Title: N-Acetyltaurine

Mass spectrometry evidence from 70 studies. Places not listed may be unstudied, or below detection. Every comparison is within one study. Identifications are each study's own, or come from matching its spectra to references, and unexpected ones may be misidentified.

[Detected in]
blood plasma (Homo sapiens) | 15 studies
blood serum (Mus musculus) | 9 studies
blood serum (Homo sapiens) | 6 studies
urine (Homo sapiens) | 4 studies
feces (Homo sapiens) | 4 studies
liver (Mus musculus) | 4 studies
blood plasma (Mus musculus) | 3 studies
feces (Mus musculus) | 3 studies
head (Drosophila melanogaster) | 2 studies
cecal contents (Mus musculus) | 2 studies
gastrocnemius muscle (Mus musculus) | 2 studies
quadriceps muscle (Mus musculus) | 2 studies
brain (Mus musculus) | 2 studies
blood plasma (Capra hircus) | 1 study
whole body (Drosophila melanogaster) | 1 study
feces (Felis catus) | 1 study
HEK293 cells (Homo sapiens) | 1 study
colostrum (Homo sapiens) | 1 study
bronchial epithelial lining fluid (Homo sapiens) | 1 study
sputum (Homo sapiens) | 1 study
Ramos cells (Homo sapiens) | 1 study
PC-3M cells (Homo sapiens) | 1 study
skin (Homo sapiens) | 1 study
patient-derived xenograft tumor (Homo sapiens with Mus musculus) | 1 study
breast tumor (Homo sapiens) | 1 study
meconium (Homo sapiens) | 1 study
leukocytes (Homo sapiens) | 1 study
MCF-7 cells (Homo sapiens) | 1 study
MDA-MB-231 cells (Homo sapiens) | 1 study
glioblastoma xenograft (Homo sapiens with Mus musculus) | 1 study
pancreas (Homo sapiens) | 1 study
Panc 10.05 cells (Homo sapiens) | 1 study
lung (Mus musculus) | 1 study
lens (Mus musculus) | 1 study
lens fiber cells (Mus musculus) | 1 study
epididymal white adipose tissue (Mus musculus) | 1 study
skeletal muscle (Mus musculus) | 1 study
visceral white adipose tissue (Mus musculus) | 1 study
prostate (Mus musculus) | 1 study
placenta (Mus musculus) | 1 study
fetal serum (Mus musculus) | 1 study
cerebral cortex (Mus musculus) | 1 study
striatum (Mus musculus) | 1 study
heart (Mus musculus) | 1 study
cecal content (Rattus norvegicus) | 1 study
blood serum (Rattus norvegicus) | 1 study
blood serum (Sus scrofa) | 1 study
heart (Sus scrofa) | 1 study

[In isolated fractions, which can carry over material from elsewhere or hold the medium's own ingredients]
MSIE cells, culture medium (Mus musculus) | 1 study

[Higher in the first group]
liver of young male C57BL/6J mice; 30% inulin fiber diet vs regular diet: 2.1× (n=5)
liver of young male C57BL/6J mice; modified 30% inulin fiber diet vs regular diet: 1.7× (n=5)
pancreatic tissue from patients with pancreatic ductal adenocarcinoma; PDAC tumor vs non-tumor pancreatic tissue: 2× (n=33)
human PC-3M prostate cancer cells; KMT9α siRNA knockdown vs control siRNA (72 h): 2.2× (n=6)
quadriceps muscle of adult male C57BL/6NTac mice; clenbuterol (5 days) vs regular water, both overnight fasted: 1.8× (n=7)
human Ramos Burkitt lymphoma cells; BCR knockout vs wild type, untreated: 1.8× (n=4)
human Ramos Burkitt lymphoma cells; BCR knockout vs wild type, both with oligomycin (1 µM overnight): 1.6× (n=4)
skin biopsies from the lower leg of older human adults; acute wound edge day 1 vs unwounded skin: 1.8× (n=13)
skin biopsies from the lower leg of older human adults; acute wound edge day 7 vs unwounded skin: 2.6× (n=13)
skin biopsies from the lower leg of older human adults; chronic venous ulcer edge vs unwounded skin: 3× (n=9)

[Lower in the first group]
bodies (thorax and abdomen) of adult male Drosophila melanogaster (w1118CS); refed with glucose (1 h) vs fasted, on control diet: 2.2× (n=5)